SM 18:0;O2/14:0

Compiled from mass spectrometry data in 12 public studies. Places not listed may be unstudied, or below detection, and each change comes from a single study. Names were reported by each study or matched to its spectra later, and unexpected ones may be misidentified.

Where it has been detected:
* blood plasma (Homo sapiens) | 6 studies
* peripheral blood mononuclear cells (Homo sapiens) | 1 study
* blood (Homo sapiens) | 1 study
* gastric cancer cell lines (Homo sapiens) | 1 study
* Ramos cells (Homo sapiens) | 1 study
* feces (Homo sapiens) | 1 study
* embryonic stem cells (Mus musculus) | 1 study

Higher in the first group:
* EDTA blood plasma of adults | acute GvHD onset vs no GvHD, both after allogeneic stem cell transplant | 1.9-fold (n=12)
* EDTA blood plasma of adults | transplant recipients at acute GvHD onset vs healthy sibling donors | 1.9-fold (n=12)
* blood serum of adult male C57BL/6J mice | high-fat diet vs standard diet, wild type | quantified only in WT high-fat diet (n=4)
* blood serum of adult male C57BL/6J mice | high-fat diet vs standard diet, NQO1 transgenic | quantified only in NQO1-Tg high-fat diet (n=5)
* skeletal muscle of adult male C57BL/6J mice | high-fat diet vs standard diet, wild type | quantified only in WT high-fat diet (n=5)
* skeletal muscle of adult male C57BL/6J mice | high-fat diet vs standard diet, NQO1 transgenic | quantified only in NQO1-Tg high-fat diet (n=5)
* visceral white adipose tissue of adult male C57BL/6J mice | high-fat diet vs standard diet, NQO1 transgenic | quantified only in NQO1-Tg high-fat diet (n=5)

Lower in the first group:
* human Ramos Burkitt lymphoma cells | BCR knockout vs wild type, untreated | 2-fold (n=4)